# TG 16:0_16:0_18:0

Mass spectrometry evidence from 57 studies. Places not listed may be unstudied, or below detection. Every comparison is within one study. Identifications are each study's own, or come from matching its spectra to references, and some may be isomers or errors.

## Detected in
- blood plasma (Homo sapiens): 5 studies
- blood serum (Homo sapiens): 5 studies
- heart (Mus musculus): 5 studies
- liver (Mus musculus): 4 studies
- blood plasma (Mus musculus): 3 studies
- shoot (Arabidopsis thaliana): 1 study
- coelomic fluid (Azumapecten farreri): 1 study
- wing (Bombyx mori): 1 study
- BmN cells (Bombyx mori): 1 study
- liver (Canis lupus familiaris): 1 study
- lung (Canis lupus familiaris): 1 study
- lung (Canis lupus familiaris with Toxocara canis): 1 study
- seed (Coffea arabica): 1 study
- HCT116 cells (Homo sapiens): 1 study
- iPSC-derived brain organoids (Homo sapiens): 1 study
- LIM1215 cells (Homo sapiens): 1 study
- NCI-H460 cells (Homo sapiens): 1 study
- HEC-1-B cells (Homo sapiens): 1 study
- breast milk (Homo sapiens): 1 study
- saliva (Homo sapiens): 1 study
- urine (Homo sapiens): 1 study
- gingiva (Homo sapiens): 1 study
- HepG2 cells (Homo sapiens): 1 study
- OVCAR-8 cells (Homo sapiens): 1 study
- corpus callosum (Homo sapiens): 1 study
- PANC-1 cells (Homo sapiens): 1 study
- SW1990 cells (Homo sapiens): 1 study
- gastrocnemius muscle (Mus musculus): 1 study
- skin wound (Mus musculus): 1 study
- skin (Mus musculus): 1 study
- colon (Mus musculus): 1 study
- C2C12 cells (Mus musculus): 1 study
- hepatocytes (Mus musculus): 1 study
- milk (Mus musculus): 1 study
- renal proximal tubule cells (Mus musculus): 1 study
- brain (Mus musculus): 1 study
- kidney (Mus musculus): 1 study
- testis (Mus musculus): 1 study
- cerebral cortex (Mus musculus): 1 study
- retina (Mus musculus): 1 study
- alveolar macrophages (Mus musculus): 1 study
- skeletal muscle satellite cells (Ovis aries): 1 study
- cultured cells (Saccharomyces cerevisiae): 1 study
- liver (Sus scrofa): 1 study
- larva (Tenebrio molitor): 1 study

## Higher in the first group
- FH-deficient RCC vs no-tumor controls — human blood plasma — 2-fold (n=10)
- later liver cancer vs matched cancer-free controls — pre-diagnostic fasting serum of older male smokers from the ATBC cohort — 1.7-fold (n=219)
- high-MUFA diet vs low-fat diet, both under cold exposure with calorie restriction — interscapular brown adipose tissue of mice — 3.4-fold (n=5)
- palmitate (0.25 mM, 24 h) vs untreated — human HepG2 hepatoma cells — 11-fold (n=3)

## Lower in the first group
- ECI2 overexpression vs negative control vector — human HCT116 colorectal cancer cells — 2.9-fold (n=3)
- tunicamycin (100 ng/ml) vs DMSO, ire1a ire1b double mutant — shoots of 14-day-old Arabidopsis thaliana seedlings grown in vitro — 1.7-fold (n=6)